Metabolites and lipids in normal left colon tissue from colorectal cancer patients (reversed-phase LC-MS, positive mode)

Normal left-sided colon tissue was taken at surgery from patients with left-sided tubular adenocarcinoma. The tissue was extracted in aqueous methanol and profiled by reversed-phase chromatography with high-resolution mass spectrometry in positive ion mode, which favours lipids, acylcarnitines and less polar small molecules.

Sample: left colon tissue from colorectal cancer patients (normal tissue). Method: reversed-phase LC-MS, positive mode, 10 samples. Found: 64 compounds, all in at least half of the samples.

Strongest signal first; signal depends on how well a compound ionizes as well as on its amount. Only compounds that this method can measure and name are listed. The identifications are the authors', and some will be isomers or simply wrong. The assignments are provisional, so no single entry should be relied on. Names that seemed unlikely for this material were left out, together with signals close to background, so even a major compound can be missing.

LPC 16:0
CAR 2:0
Phenylalanine
Isoleucine
CAR 4:0
LPC 18:0
LPC 18:1
CAR 18:1
LPC 18:2
CAR 18:2
Spermidine
PC 36:3
PC 34:1
Guanosine
CAR 14:0
CAR 16:1
2-Aminoadipic acid
Uric acid
LPE 18:2
Creatine
Sphinganine
CAR 14:1
Ala-Ile
Histamine
PC 38:6
CAR 5:0;OH
CAR 12:0
CAR 16:0;OH
Alanine
CAR 8:0
CAR 18:1;OH
LPC 16:1
PC 34:3
PC 32:1
4-Guanidinobutanoic acid
CAR 18:3
CAR 6:0
Adenine
CAR 17:0
LPE 16:1
CAR 16:1;OH
N1-Acetylspermine
PC 36:1
Gly-Tyr
Glu-Ala
5'-Methylthioadenosine
ADMA
2-Aminobutyric acid or 2-Aminoisobutyric acid
Thr-Pro
IMP
Indole-3-acetamide
Ala-Pro
Gly-Val
1-Methylguanine
Asn-Val
Ser-Met
Gly-Met
Urocanic acid
Ala-Leu
N-Acetylputrescine
Cer 18:0;O2/18:0
N-Formylkynurenine
N-Acetylserotonin
Leu-Pro

Lysophosphatidylcholine 16:0, acetylcarnitine, phenylalanine and isoleucine head the list. Acylcarnitines form a long series from two to eighteen carbons, and several phosphatidylcholines and lysophospholipids are also present.